Metabolites of Pseudomonas protegens under 400 mM NaCl (LC-MS, positive mode)

Wild-type Pseudomonas protegens was grown to early logarithmic phase in nutrient broth with 400 mM NaCl to impose hyperosmotic stress. After washing in isosmotic salt solution, the cells were extracted in methanol-water and analysed by reverse-phase LC-MS in positive ionization mode. Identifications come from database matching.

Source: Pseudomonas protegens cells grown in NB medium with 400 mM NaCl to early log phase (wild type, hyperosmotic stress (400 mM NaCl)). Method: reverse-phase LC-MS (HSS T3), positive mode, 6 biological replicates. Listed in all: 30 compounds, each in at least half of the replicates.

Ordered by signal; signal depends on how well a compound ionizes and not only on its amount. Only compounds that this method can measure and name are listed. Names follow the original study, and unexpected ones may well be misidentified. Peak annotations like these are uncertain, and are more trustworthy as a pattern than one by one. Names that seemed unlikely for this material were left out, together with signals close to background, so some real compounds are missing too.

1. LPE 16:0
2. LPE 18:1
3. LPE 16:1
4. NAD+
5. Glutamic acid
6. FAD
7. Nicotinic acid
8. GMP
9. Val-Glu
10. Adenosine
11. NADH
12. Pantetheine 4'-phosphate
13. N2-Succinylornithine
14. Phe-Pro
15. Riboflavin
16. Cytosine
17. Guanine
18. 5'-Methylthioadenosine
19. Pantothenic acid
20. Proline
21. UMP
22. gamma-Glu-Cys
23. Gly-Leu
24. Deoxyguanosine
25. Val-Val
26. Pro-Pro
27. Deoxycytidine
28. Pro-Val
29. Ile-Leu
30. Citrulline

Lysophosphatidylethanolamines lead the list, followed by NAD+, glutamic acid and FAD. Glutamate is a well-known compatible solute in Pseudomonas under salt stress. Several dipeptides were detected; some of these could derive from the peptone in the growth medium despite washing.